== Chronic alcohol and duodenal contents metabolites in male C57BL/6 mice ==

Adult male C57BL/6 mice drank 30% alcohol for 8 weeks, and controls drank none. Duodenal luminal contents from both groups were then compared by untargeted LC-MS in positive ion mode. Alcohol is absorbed mainly in the upper gut, and its metabolism consumes glutathione, the main cellular thiol antioxidant.

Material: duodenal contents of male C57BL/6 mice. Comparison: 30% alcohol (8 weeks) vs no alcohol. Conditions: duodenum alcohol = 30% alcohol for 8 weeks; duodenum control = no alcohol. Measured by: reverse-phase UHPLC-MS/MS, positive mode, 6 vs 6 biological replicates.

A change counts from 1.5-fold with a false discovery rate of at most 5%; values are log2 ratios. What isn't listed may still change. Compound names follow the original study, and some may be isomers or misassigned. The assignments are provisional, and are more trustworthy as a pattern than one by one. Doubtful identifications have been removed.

Of 191 compounds compared, 16 were higher and 12 lower in “duodenum alcohol” than in “duodenum control”.

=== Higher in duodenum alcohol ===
LPC 20:5	+2.7, 6/6 agree
LPC 20:4	+2.6, 6/6 agree
LPC 22:4	+2.6, 6/6 agree
LPC 20:3	+2.5, 6/6 agree
LPC 22:5	+2.5, 6/6 agree
Cholesterol	+2.4, 5/6 agree
Anserine	+1.9, 5/6 agree
Biliverdin	+1.8, 6/6 agree
LPE 18:1	+1.7, 6/6 agree
LPE 22:5	+1.7, 6/6 agree
LPE 20:4	+1.6, 6/6 agree
LPC 22:6	+1.6, 6/6 agree
LPC 18:2	+1.5, 6/6 agree
LPE 22:6	+1.4, 6/6 agree
LPE 18:2	+1.1, 6/6 agree
CAR 6:0	+1.1, 6/6 agree

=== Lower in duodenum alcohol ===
Glutathione	-5.1, 6/6 agree
Cys-Gly	-4.4, 6/6 agree
Cysteine	-3.8, 6/6 agree
gamma-Glu-Cys	-3.1, 6/6 agree
Serotonin	-2.6, 6/6 agree
Nicotinic acid	-2.6, 6/6 agree
S-Adenosylhomocysteine	-2.4, 6/6 agree
Hypoxanthine	-2.0, 6/6 agree
Thymine	-1.7, 6/6 agree
N-Acetylaspartic acid	-1.4, 6/6 agree
Dihydrothymine	-1.3, 6/6 agree
GABA	-0.9, 6/6 agree

The decreases centre on glutathione and its building blocks and breakdown products: cysteine, gamma-glutamylcysteine and cysteinylglycine. The increases are mostly lysophosphatidylcholines and lysophosphatidylethanolamines, together with cholesterol and biliverdin, compounds that enter the duodenum with bile. A similar pattern is seen in jejunal contents of the same mice.